Selected polar metabolites in Schizosaccharomyces pombe grown in standard 2% glucose minimal medium

Wild-type haploid fission yeast (strain 972 h-) was grown in EMM2 minimal medium with its standard 2% (111 mM) glucose. Cells were quenched in cold methanol and extracted. The extracts were analysed by hydrophilic-interaction LC-MS in positive ion mode, with compounds identified against authentic standards.

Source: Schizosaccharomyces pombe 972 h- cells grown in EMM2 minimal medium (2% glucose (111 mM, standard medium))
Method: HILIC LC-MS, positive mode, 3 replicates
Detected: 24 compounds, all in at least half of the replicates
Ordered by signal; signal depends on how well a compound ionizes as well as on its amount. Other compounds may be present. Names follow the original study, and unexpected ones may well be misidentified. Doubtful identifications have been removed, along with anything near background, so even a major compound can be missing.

rank,name
1,Glycerophosphocholine
2,NAD+
3,ATP
4,AMP
5,Dimethylguanosine
6,S-Adenosylhomocysteine
7,ADP
8,Ferrichrome
9,Biotin
10,NADP+
11,Dimethylhistidine
12,S-Adenosylmethionine
13,Hercynine
14,Methylhistidine
15,Methylguanosine
16,Methyladenosine
17,Dimethylarginine
18,Adenosine
19,Trimethyllysine
20,CDP-choline
21,Dimethyllysine
22,Acetyl-CoA
23,CDP-ethanolamine
24,Ergothioneine

This is a small panel of compounds matched to standards, including nucleotides and cofactors, methyl donors, methylated amino acids and nucleosides, and phospholipid-related compounds. Glycerophosphocholine and NAD+ give the strongest signals. Ergothioneine, a histidine-derived thiol antioxidant, is barely detected in glucose-replete cells.